== 2-Deoxyglucose plus metformin versus untreated human UVW glioblastoma cells: positive-mode metabolites ==

UVW glioblastoma cells carrying a noradrenaline transporter transgene were exposed for 24 h to 2.5 mM 2-deoxyglucose together with 1 mM metformin, or left untreated. 2-Deoxyglucose blocks glycolysis, and metformin inhibits complex I of the mitochondrial respiratory chain, so together they target both main routes of ATP production. Metabolites were measured by HILIC LC-MS in positive ion mode.

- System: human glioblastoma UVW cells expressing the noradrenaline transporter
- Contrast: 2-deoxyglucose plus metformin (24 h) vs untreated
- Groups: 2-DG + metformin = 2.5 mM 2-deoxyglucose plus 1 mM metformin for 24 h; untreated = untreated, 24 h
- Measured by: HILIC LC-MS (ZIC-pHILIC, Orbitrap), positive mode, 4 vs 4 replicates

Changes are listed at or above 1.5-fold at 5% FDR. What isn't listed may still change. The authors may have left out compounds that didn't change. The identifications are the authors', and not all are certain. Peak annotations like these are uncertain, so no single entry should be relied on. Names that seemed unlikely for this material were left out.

Of 7 compounds tested, none was higher and 6 lower in “2-DG + metformin” than in “untreated”.

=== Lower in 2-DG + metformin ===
{"name": "Adenine", "fold": "3.6x", "replicates agreeing": "4/4", "q": "6e-05"}
{"name": "ATP", "fold": "2.9x", "replicates agreeing": "4/4", "q": 0.01}
{"name": "ADP", "fold": "1.8x", "replicates agreeing": "4/4", "q": 0.003}
{"name": "AMP", "fold": "1.8x", "replicates agreeing": "4/4", "q": 0.001}
{"name": "Glutathione", "fold": "1.8x", "replicates agreeing": "4/4", "q": 0.0001}
{"name": "NAD+", "fold": "1.8x", "replicates agreeing": "4/4", "q": 0.003}

All reported compounds are lower, including ATP, ADP, AMP, NAD+ and glutathione, and adenine shows the largest drop.